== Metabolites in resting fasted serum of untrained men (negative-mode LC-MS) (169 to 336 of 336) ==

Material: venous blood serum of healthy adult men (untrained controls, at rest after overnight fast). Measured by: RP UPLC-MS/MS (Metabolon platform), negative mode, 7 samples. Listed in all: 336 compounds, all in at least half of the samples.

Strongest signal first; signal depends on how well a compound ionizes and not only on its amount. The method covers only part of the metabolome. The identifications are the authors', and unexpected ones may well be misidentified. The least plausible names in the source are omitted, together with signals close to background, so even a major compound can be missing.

MG 18:2; 12-HHTrE; 4-Hydroxyhippuric acid; gamma-Glu-Leu; 2-Methylcitric acid or Homocitric acid; S-Methylcysteine; 3-(3-Hydroxyphenyl)propanoic acid; LPE 18:0 (tentative); 2-Hydroxy-3-methylpentanoic acid; 3-Hydroxystearic acid; Glycochenodeoxycholic acid 3-sulfate; Erythritol; 1-Methylxanthine; 4-Vinylcatechol sulfate; cis-3,4-Methyleneheptanoic acid; Hexadecanedioic acid; Glycochenodeoxycholic acid glucuronide; Glucuronic acid; 2-Hydroxyoctanoic acid; 3-Methylcatechol sulfate; Oleoyl ethanolamide; Dodecanedioic acid; 2-Aminophenol sulfate; LPI 18:0; Azelaic acid.
Palmitoylethanolamide; MG 14:0; Dihydrothymine; 5alpha-Pregnane-3beta,20alpha-diol monosulfate; 5alpha-Pregnane-3beta,20beta-diol monosulfate; 2-Hydroxylauric acid; Cortisol; LPA 18:2 (tentative); Salicyluric acid; LPI 18:1; 1,7-Dimethyluric acid; Methyl glucopyranoside; 4-Allylpyrocatechol sulfate; Perfluorooctanoic acid; N-Acetyl-beta-alanine; N-Acetylmethionine; 3-(3-Hydroxyphenyl)propionic acid sulfate; 2-Hydroxydecanedioic acid; Salicylic acid; Isocaproic acid; Etiocholanolone glucuronide; Gentisic acid; 5-Methyluridine; LPI 18:2 (tentative); 12,13-DiHOME.
5alpha-Androstane-3alpha,17beta-diol monosulfate; Tetradecanedioic acid; 5alpha-Androstane-3alpha,17beta-diol disulfate; N6-Acetyllysine; 3-Methylxanthine; 14-HDoHE or 17-HDoHE; FA 24:6; Glycoursodeoxycholic acid sulfate; N-Oleoyl taurine; Perfluorohexanesulfonic acid; 4-Methoxyphenol sulfate; 5alpha-Androstan-3alpha,17alpha-diol monosulfate; Sebacic acid; Vanillylmandelic acid; Pregnanediol 3-O-glucuronide; 6-Oxopiperidine-2-carboxylic acid; 11beta-Hydroxyandrosterone 3-glucuronide; 2-Hydroxyphenylacetic acid; N-Acetyltaurine; Acisoga; Dihydrouracil; cis-Urocanic acid; Leu-Ala; N-Palmitoylglycine; 5alpha-Androstane-3beta,17alpha-diol disulfate.
Tetrahydrocortisol glucuronide; C-Glycosyltryptophan; N-Acetylvaline; beta-Citrylglutamic acid; 4-Hydroxyphenylacetic acid; 4-Ethylphenyl sulfate; 5alpha-Androstane-3beta,17beta-diol monosulfate; gamma-Glu-Tyr; Cinnamoylglycine; gamma-CEHC; Tetradecadienedioic acid (tentative); N-Acetylglutamic acid; Lithocholic acid sulfate; 9,10-DiHOME; Propionylglycine; 3-Hydroxysebacic acid; Pro-Hyp; N-Acetyltheanine; Suberic acid; Taurochenodeoxycholic acid 3-sulfate; Cholic acid; 5-Hydroxyhexanoic acid; Methyl 4-hydroxybenzoate sulfate; 17alpha-Hydroxypregnanolone glucuronide; N-Stearoyltaurine.
Deoxycholic acid glucuronide; 1,3-Dimethyluric acid; Dopamine 3-O-sulfate; Glycolithocholic acid; 17alpha-Hydroxypregnenolone 3-sulfate; Caffeic acid sulfate; Hydroquinone sulfate; 2-Acetamidophenol sulfate; 3beta-Hydroxy-5-cholenoic acid; o-Cresol sulfate; Taurodeoxycholic acid 3-sulfate; Dihydrocaffeic acid sulfate; Tetrahydrocortisone glucuronide; Pregnanolone sulfate or Allopregnanolone sulfate; 1-Carboxyethylvaline; 2-Butenoylglycine; Hexanoylglutamine; Saccharin; Cortisone; Picolinoylglycine; 2-Hydroxycaproic acid; Xanthurenic acid; N-Acetylhistidine; Undecanedioic acid; N4-Acetylcytidine.
2-Naphthol sulfate; Ferulic acid 4-sulfate; Dihydroferulic acid; 4-Acetylphenol sulfate; N-Oleoyl serine; 2-Furoylglycine; Homovanillic acid; N-Acetylphenylalanine; p-Cresol glucuronide (tentative); N6-Carbamoylthreonyladenosine; N-Formylanthranilic acid; Dihydroferulic acid sulfate; N-Acetyl-3-methylhistidine (tentative); 2,3-Dihydroxy-2-methylbutanoic acid; N-Acetyltyrosine; N-Acetylalliin; N-Carbamoylvaline; N-Acetyltryptophan; Succinyladenosine; 1-Carboxyethylphenylalanine; Corticosterone; Vanilloylglycine; Uracil; Phenylacetic acid; Glycohyocholic acid.
Butyrylglycine; Tyramine O-sulfate; Isovalerylglycine; Pantoic acid; 2'-O-Methyluridine; cAMP; 5-Hydroxyindoleacetic acid; 4-Hydroxyphenylacetylglutamine; 8-Hydroxyoctanoic acid; Cytidine; Indole-3-carboxylic acid; N-Acetylkynurenine; Vanillactic acid; Dopamine 4-sulfate; 3-Methoxytyramine sulfate; 7-Hydroxyindole sulfate; S-Adenosylhomocysteine; 3-Hydroxy-2-methylpyridine sulfate.